== Lipid changes in pupal wings of ApoD2-knockout versus wild-type Bombyx mori (positive-mode LC-MS) ==

Apolipoprotein D2 (ApoD2) is a lepidopteran-specific duplicate of apolipoprotein D, a lipocalin that binds small hydrophobic ligands. In the silkworm it is strongly expressed in the developing wing and is thought to help deliver lipids from the hemolymph to wing tissue. Wings from ApoD2 mutant and wild-type pupae at the P3 stage were compared by reverse-phase LC-MS lipid profiling in positive ion mode.

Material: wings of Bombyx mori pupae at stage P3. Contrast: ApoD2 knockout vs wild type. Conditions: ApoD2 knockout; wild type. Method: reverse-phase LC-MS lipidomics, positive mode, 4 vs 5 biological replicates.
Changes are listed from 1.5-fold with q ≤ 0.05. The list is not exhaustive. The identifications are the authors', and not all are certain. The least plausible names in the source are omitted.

Of 156 compounds tested, 14 were higher and 6 lower in “ApoD2 knockout” than in “wild type”.

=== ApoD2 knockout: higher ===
metabolite	fold	same_direction_in	q
Cer 16:1;O2/18:1	5.7-fold	4/4	0.004
PC 30:2	2.9-fold	4/4	0.02
Cer 14:0;O2/20:0	2.9-fold	4/4	0.004
Cer 16:1;O2/22:0	2.1-fold	4/4	0.005
SM 32:0;O2	2.1-fold	4/4	0.02
SM 36:0;O2	2.1-fold	4/4	0.004
PC 34:5	2.1-fold	4/4	0.03
Cer 14:1;O2/19:0	1.9-fold	4/4	0.01
Cer 14:1;O2/20:0	1.9-fold	4/4	0.004
SM 34:0;O2	1.8-fold	4/4	0.01
PE 34:1	1.8-fold	4/4	0.005
SM 38:1;O2	1.6-fold	4/4	0.01
PI 34:3	1.6-fold	4/4	0.02
PI 36:4	1.5-fold	4/4	0.04

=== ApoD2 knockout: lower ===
compound	fold	same_direction_in	q
LPE 18:2	2.6-fold	4/4	0.02
TG 17:0_18:3_18:3	2.1-fold	4/4	0.05
PE 34:0	1.8-fold	4/4	0.002
PC 35:0	1.8-fold	4/4	0.002
HexCer 14:1;O2/20:0	1.5-fold	4/4	0.01
DG 16:0_18:3	1.5-fold	4/4	0.01

Most of the lipids that rise in the mutant wings are ceramides and sphingomyelins, the ceramides built on the short 14- and 16-carbon sphingoid bases found in insects, pointing to a shift in sphingolipid metabolism. Among the decreases are a triglyceride, a diglyceride and a lysophosphatidylethanolamine, in line with reduced glycerolipid stores in wings lacking ApoD2.